== Metabolites in plasma of C57BL/6J mice on a control diet ==

Plasma was taken from C57BL/6J mice fed a control diet for 12 weeks, with sham injections twice weekly over the last four weeks. They served as the healthy reference group in a study of diet-induced metabolic dysfunction-associated steatotic liver disease (MASLD). Metabolites were surveyed by untargeted reversed-phase LC-MS/MS and annotated by accurate mass and spectral matching. Mice were euthanized by ketamine-xylazine overdose before blood collection.

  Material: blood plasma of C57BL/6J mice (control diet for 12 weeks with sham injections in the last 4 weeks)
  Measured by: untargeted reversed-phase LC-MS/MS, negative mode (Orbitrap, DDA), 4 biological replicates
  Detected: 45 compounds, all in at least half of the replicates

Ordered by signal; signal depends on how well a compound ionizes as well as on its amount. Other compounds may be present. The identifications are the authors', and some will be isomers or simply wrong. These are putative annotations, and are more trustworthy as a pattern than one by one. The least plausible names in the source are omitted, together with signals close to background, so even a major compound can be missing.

  Lactic acid
  CAR 2:0
  Proline
  Inosine
  Allantoin
  p-Cresol sulfate
  Sulfate
  Xanthine
  Phosphate
  LPE 22:6
  LPE 18:2
  3-Hydroxybutyric acid
  Cholesterol sulfate
  Taurine
  LPE 18:1
  Isocitric acid
  1-Methyladenosine
  Pantothenic acid
  Arginine
  4-Hydroxyphenyllactic acid
  Citrulline
  Uric acid
  Serine
  Glyceric acid
  Pseudouridine
  Hexanoylglycine
  Deoxyuridine
  N-Acetylglutamine
  Thymidine
  Anserine
  N-Acetyltryptophan
  Suberic acid
  12,13-DiHOME
  S1P
  Deoxycholic acid
  Linoleic acid
  Cystine
  Carnosine
  N-Glycolylneuraminic acid
  1-Methylhistidine
  Taurocholic acid
  Phosphoethanolamine
  Muricholic acid
  Methionine sulfoxide
  Palmitoleic acid

Lactic acid dominates the list, followed by acetylcarnitine (CAR 2:0), proline, inosine and allantoin. The purine degradation products allantoin, xanthine and uric acid are all present, as are gut microbial co-metabolites such as p-cresol sulfate and deoxycholic acid. Several lysophosphatidylethanolamines (LPE 22:6, 18:2, 18:1) are also detected. Intensities from untargeted ionization reflect how well each compound ionizes, so they are not true concentrations.